**Metabolite levels across leaves, roots, stems and developing seeds of soybean cultivar Suinong14 and two derived lines**

Leaves, roots and stems at 85 days, and seeds at four stages (early, mid and late maturity, and dry seed), were sampled from three soybean genotypes. These were cultivar Suinong14 and two of its chromosome segment substitution lines, which carry segments from a wild soybean donor. One line has high seed protein and low oil; the other has low protein and high oil. Metabolites were surveyed by untargeted reverse-phase LC-MS in negative mode.

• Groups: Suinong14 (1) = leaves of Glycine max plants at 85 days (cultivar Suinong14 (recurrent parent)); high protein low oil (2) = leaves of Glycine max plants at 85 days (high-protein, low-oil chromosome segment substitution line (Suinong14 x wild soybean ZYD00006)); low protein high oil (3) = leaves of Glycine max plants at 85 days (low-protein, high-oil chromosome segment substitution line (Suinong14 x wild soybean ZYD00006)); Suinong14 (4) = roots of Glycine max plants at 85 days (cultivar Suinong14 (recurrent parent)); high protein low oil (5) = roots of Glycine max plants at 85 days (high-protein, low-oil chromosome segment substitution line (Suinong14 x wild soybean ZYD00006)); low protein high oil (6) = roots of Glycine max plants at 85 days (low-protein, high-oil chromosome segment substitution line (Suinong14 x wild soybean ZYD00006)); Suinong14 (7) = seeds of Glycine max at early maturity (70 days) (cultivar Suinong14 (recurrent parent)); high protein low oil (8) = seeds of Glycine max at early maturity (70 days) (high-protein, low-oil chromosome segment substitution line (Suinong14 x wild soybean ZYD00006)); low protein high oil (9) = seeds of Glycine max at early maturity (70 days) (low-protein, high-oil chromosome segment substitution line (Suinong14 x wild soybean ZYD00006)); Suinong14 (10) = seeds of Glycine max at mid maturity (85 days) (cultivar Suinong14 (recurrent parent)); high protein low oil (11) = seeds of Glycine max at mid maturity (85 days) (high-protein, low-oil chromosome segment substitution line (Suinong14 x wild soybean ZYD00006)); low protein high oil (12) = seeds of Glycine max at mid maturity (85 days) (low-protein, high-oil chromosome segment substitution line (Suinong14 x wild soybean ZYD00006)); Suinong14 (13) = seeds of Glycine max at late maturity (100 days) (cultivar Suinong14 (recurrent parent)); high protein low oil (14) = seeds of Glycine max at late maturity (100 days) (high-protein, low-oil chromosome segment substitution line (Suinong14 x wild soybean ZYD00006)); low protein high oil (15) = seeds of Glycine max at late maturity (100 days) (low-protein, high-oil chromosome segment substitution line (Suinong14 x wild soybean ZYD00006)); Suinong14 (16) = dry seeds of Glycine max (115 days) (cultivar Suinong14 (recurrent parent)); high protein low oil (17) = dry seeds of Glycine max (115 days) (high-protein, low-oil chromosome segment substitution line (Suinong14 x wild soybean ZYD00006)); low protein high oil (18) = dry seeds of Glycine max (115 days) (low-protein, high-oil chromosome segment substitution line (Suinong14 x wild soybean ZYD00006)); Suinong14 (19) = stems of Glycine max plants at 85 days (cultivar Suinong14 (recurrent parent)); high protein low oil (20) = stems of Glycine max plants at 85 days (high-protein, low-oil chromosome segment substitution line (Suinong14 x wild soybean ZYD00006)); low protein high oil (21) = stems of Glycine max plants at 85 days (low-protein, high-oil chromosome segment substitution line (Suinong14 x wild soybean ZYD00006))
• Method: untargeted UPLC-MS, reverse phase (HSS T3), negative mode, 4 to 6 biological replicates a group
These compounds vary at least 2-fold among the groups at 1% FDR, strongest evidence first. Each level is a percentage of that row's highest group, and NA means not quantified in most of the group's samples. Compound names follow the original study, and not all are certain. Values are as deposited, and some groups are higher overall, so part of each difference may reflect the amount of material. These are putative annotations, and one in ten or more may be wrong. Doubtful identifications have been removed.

compound,Suinong14 (1),high protein low oil (2),low protein high oil (3),Suinong14 (4),high protein low oil (5),low protein high oil (6),Suinong14 (7),high protein low oil (8),low protein high oil (9),Suinong14 (10),high protein low oil (11),low protein high oil (12),Suinong14 (13),high protein low oil (14),low protein high oil (15),Suinong14 (16),high protein low oil (17),low protein high oil (18),Suinong14 (19),high protein low oil (20),low protein high oil (21)
Gln-Pro,2,10,9,10,4,11,100,100,75,41,51,45,9,13,2,<1,<1,<1,13,13,10
Stachyose,<1,<1,<1,<1,<1,<1,<1,<1,<1,<1,<1,<1,<1,29,9,83,100,88,<1,<1,<1
Kaempferol 3-O-rutinoside,100,32,71,<1,<1,<1,<1,<1,<1,<1,<1,<1,<1,<1,<1,<1,<1,<1,21,3,10
Allantoin,4,4,3,11,9,4,<1,2,<1,<1,<1,<1,<1,<1,<1,<1,<1,<1,84,100,31
Asn-Phe,18,28,21,7,5,6,100,99,73,36,42,29,33,24,16,<1,<1,<1,36,41,34
Asn-Ile,38,51,42,22,21,24,92,100,63,34,36,20,23,19,10,<1,<1,<1,46,46,52
Allantoic acid,3,3,2,2,<1,<1,2,3,1,<1,2,<1,<1,<1,<1,<1,<1,<1,64,100,26
Raffinose,<1,<1,<1,<1,<1,<1,3,<1,2,3,1,4,4,22,12,72,60,100,<1,<1,<1
LPE 18:2,<1,2,2,<1,4,7,3,2,2,<1,1,<1,6,8,3,100,76,52,<1,<1,<1
Ala-Ile,8,10,10,53,100,30,5,9,6,2,2,1,<1,1,<1,<1,<1,<1,9,5,9
Leu-Leu,46,53,52,77,100,65,12,16,10,4,3,<1,2,3,<1,<1,<1,<1,86,90,78
Glu-Phe,<1,<1,<1,<1,<1,<1,<1,<1,<1,<1,<1,<1,<1,12,2,88,98,100,<1,<1,<1
Riboflavin,12,11,11,30,100,4,4,4,3,3,1,1,<1,<1,<1,<1,<1,<1,4,2,3
Pheophorbide A,100,16,34,<1,<1,1,<1,<1,<1,<1,<1,<1,<1,<1,<1,<1,<1,<1,<1,<1,<1
LPI 18:1,<1,<1,<1,<1,<1,<1,<1,<1,6,38,24,100,13,<1,<1,5,<1,3,<1,<1,<1
Gln-Phe,2,4,3,36,100,4,7,7,5,2,2,1,2,1,<1,<1,<1,<1,4,5,3
Ile-Phe,7,9,10,43,100,22,4,7,5,<1,<1,<1,<1,<1,<1,<1,<1,<1,9,14,10
Leu-Ala,54,55,63,73,75,90,5,7,5,2,2,2,3,4,<1,<1,<1,<1,77,100,74
Leu-Val,31,32,32,51,36,100,14,18,9,4,3,<1,4,5,<1,<1,<1,<1,60,67,61
Citrulline,3,3,3,<1,1,<1,57,100,25,24,43,16,2,<1,<1,<1,3,<1,<1,<1,<1
LPC 16:0,<1,<1,<1,<1,<1,<1,47,30,56,28,34,57,88,69,38,82,67,100,<1,<1,<1
12-OPDA,64,100,64,13,18,27,82,49,30,16,19,16,13,10,7,<1,<1,<1,49,34,40
Galactopinitol B,<1,1,1,<1,<1,<1,<1,<1,<1,<1,<1,<1,<1,16,6,68,100,70,<1,<1,<1
LPE 18:1,<1,<1,<1,65,18,100,5,3,7,2,2,16,3,2,<1,21,15,26,<1,<1,<1
Guanosine,1,2,2,<1,<1,<1,82,100,62,26,39,36,32,40,32,5,3,4,<1,<1,<1
Soyasaponin beta-A,<1,<1,<1,<1,<1,<1,<1,<1,<1,<1,<1,<1,7,3,14,32,16,100,<1,<1,<1
Leu-Ile,22,23,24,55,100,57,18,29,16,4,3,<1,1,1,<1,<1,<1,<1,29,34,28
Glutamine,2,3,3,<1,<1,<1,61,100,52,35,43,36,10,11,6,<1,<1,<1,2,4,2
GMP,<1,2,<1,2,4,<1,75,100,48,41,40,39,13,9,12,<1,<1,<1,26,18,8
Methionine sulfoxide,32,43,35,5,6,3,83,90,100,47,50,56,24,19,12,<1,<1,<1,5,7,9
Xanthine,3,5,4,56,71,100,3,2,3,2,<1,3,<1,1,<1,<1,<1,2,3,3,4
Gln-Tyr,<1,<1,<1,3,100,<1,10,9,2,<1,<1,<1,1,<1,<1,<1,<1,<1,2,4,2
Leu-Tyr,26,29,34,27,52,37,4,5,2,<1,<1,<1,<1,<1,<1,3,5,3,73,100,55
His-Leu,4,7,3,7,4,11,78,100,68,24,34,4,8,11,2,<1,<1,<1,34,45,42
"2,7,4'-Trihydroxyisoflavanone",15,<1,9,60,95,100,<1,<1,<1,<1,<1,<1,7,13,8,21,15,6,<1,<1,6
Orotic acid,7,8,7,2,1,2,70,100,31,18,41,16,<1,<1,<1,<1,<1,<1,<1,<1,<1
His-Pro,100,31,48,89,5,40,<1,<1,<1,<1,<1,<1,<1,<1,<1,11,7,17,4,18,17
Asp-Leu,50,48,47,57,63,78,80,66,100,39,33,40,24,32,24,5,<1,<1,32,27,35
Ala-Leu,69,87,95,100,87,93,23,29,21,9,10,6,8,11,4,<1,1,<1,54,47,65
Soyasaponin II,<1,<1,<1,33,41,53,5,4,17,51,28,59,99,59,100,4,2,31,<1,1,2
"9,10,13-TriHOME",17,27,24,55,45,54,69,65,84,100,81,87,74,69,77,<1,<1,<1,79,69,71
Lys-Phe,49,58,54,11,15,18,100,81,89,19,8,2,7,<1,1,1,<1,<1,43,68,64
Pyridoxine,<1,<1,<1,100,67,83,18,21,23,11,22,28,5,10,14,1,<1,<1,16,14,21
Indole-3-acetic acid,<1,2,2,17,30,100,2,2,2,1,2,2,1,1,2,1,5,8,1,<1,1
Leu-Gln,28,60,42,32,44,43,99,89,77,28,33,14,31,33,18,<1,<1,<1,74,100,71
Ala-Asn,26,37,28,33,34,13,86,100,73,40,50,36,33,47,15,<1,<1,<1,5,9,12
2-Isopropylmalic acid,30,46,38,6,13,6,100,93,88,44,46,32,9,8,5,9,6,6,<1,<1,1
N-Acetylglucosamine 6-phosphate,2,1,<1,86,34,31,<1,5,2,12,23,14,2,7,2,5,9,5,78,53,100
Glu-Ala,1,1,1,51,52,57,33,55,32,29,47,100,<1,<1,<1,<1,<1,<1,16,2,11
9-HODE,21,33,27,30,49,35,61,54,66,38,38,31,68,94,100,2,<1,<1,38,32,34
Gly-Ile,38,48,40,27,22,31,91,100,83,40,42,36,44,33,24,<1,2,2,31,33,41
Gly-Lys,7,12,9,1,1,4,96,100,71,28,31,33,17,8,6,1,1,1,10,2,13
Lys-Ile,33,41,36,18,19,18,100,96,91,31,37,16,21,16,10,2,1,1,26,36,33
Glu-Leu,16,19,21,58,100,42,9,14,7,3,4,2,2,2,1,2,2,2,34,34,39
N2-Acetylornithine,30,44,36,17,7,25,81,100,75,39,51,34,39,44,20,1,2,1,35,35,48
Aconitic acid,11,12,11,2,3,1,37,29,22,36,25,27,73,100,80,14,17,16,3,7,6
Leu-Asp,7,9,9,93,100,42,15,17,13,7,6,5,5,3,2,1,2,2,11,11,13
Azelaic acid,15,24,22,38,51,35,83,100,62,59,75,58,41,42,41,2,2,2,8,8,10
Glu-Val,2,4,3,7,8,3,78,61,100,38,30,42,24,40,30,18,4,8,2,4,2
Glu-Glu,5,3,2,65,53,100,43,86,55,72,78,93,2,2,2,2,2,2,20,5,18
Deoxyguanosine,22,100,54,42,48,62,17,18,15,9,11,9,3,6,2,5,2,2,17,7,23
LPG 16:0,7,7,7,4,2,11,87,56,60,76,72,94,99,39,43,100,41,57,3,2,4
Gln-Ile,77,88,76,23,16,43,59,58,53,27,30,14,19,14,8,2,2,2,87,100,91
Glyceric acid,56,95,80,11,8,10,67,82,68,53,84,62,42,100,94,2,2,2,31,34,29
Malonic acid,100,82,89,35,36,46,15,19,18,11,13,11,3,4,4,2,3,2,17,30,16
N-Acetylglutamic acid,25,28,23,75,100,23,11,13,11,11,9,14,9,4,7,2,2,2,8,9,7
Ala-Ala,44,55,50,52,100,26,4,7,4,8,8,11,10,12,6,2,3,4,8,7,13
Tryptophan,7,10,9,6,3,4,15,18,16,10,14,21,11,7,7,53,63,100,4,6,9
LPA 18:2,4,3,4,8,3,15,100,66,51,43,64,29,63,35,22,8,5,7,32,22,19
3-Methyl-2-oxovaleric acid,12,16,14,11,7,14,54,52,87,49,47,43,70,45,100,4,5,5,17,16,22
Glutamic acid,4,13,8,34,86,22,93,89,77,46,54,74,26,26,25,100,91,93,10,9,13
Ferulic acid,100,18,14,21,11,39,6,5,4,5,4,8,9,9,14,7,10,12,28,27,37
2-Oxoglutaric acid,10,8,6,19,54,47,3,3,5,3,3,3,10,5,93,48,59,100,3,2,6
Ile-Trp,16,24,24,31,22,19,89,100,65,26,26,3,18,15,4,6,6,3,50,64,55
Gluconic acid,8,13,13,47,31,100,17,14,25,11,12,15,6,11,5,11,7,16,13,10,24
Gln-Ala,51,50,49,51,100,26,75,98,37,15,39,15,8,12,5,5,6,6,8,17,13
Gly-Phe,54,67,70,71,70,72,49,67,42,20,21,17,16,17,9,8,11,7,100,88,96
UMP,3,17,11,18,5,14,68,100,51,39,40,48,20,7,11,3,11,8,43,41,38
Soyasaponin A3,35,53,46,26,32,9,37,26,62,57,41,61,41,32,46,7,9,10,100,78,88
Malic acid,37,36,39,21,37,7,77,73,66,100,88,95,98,75,84,19,21,19,28,55,55
Gly-Trp,28,40,30,31,25,16,71,81,60,30,34,27,56,59,31,22,39,7,77,100,84
Gly-Tyr,79,100,89,9,24,11,66,81,61,30,34,29,49,76,34,15,20,20,77,88,99
4-Hydroxycinnamic acid,88,100,99,33,26,36,50,89,78,46,60,58,44,51,82,14,14,16,23,42,34
Succinic acid,49,50,49,22,21,20,100,93,83,52,61,46,39,23,33,15,14,14,19,26,28
Uridine,54,80,62,35,42,78,47,56,43,38,43,44,37,37,29,20,15,22,100,93,92
Nicotinic acid,48,64,51,55,47,51,74,93,81,88,100,84,67,74,66,16,20,17,64,64,61
Citramalic acid,30,35,32,24,19,31,34,32,36,60,45,52,75,76,77,83,87,100,22,37,26

The tissues are clearly distinguished. Stachyose, raffinose and galactopinitol B peak in dry seeds, with lower levels at late maturity. The ureides allantoin and allantoic acid are highest in stems. Kaempferol 3-O-rutinoside and pheophorbide a are highest in leaves, and xanthine and indole-3-acetic acid in roots. Differences among the three genotypes within one tissue come from separately grown plants and may partly reflect growth conditions as well as the substituted segments.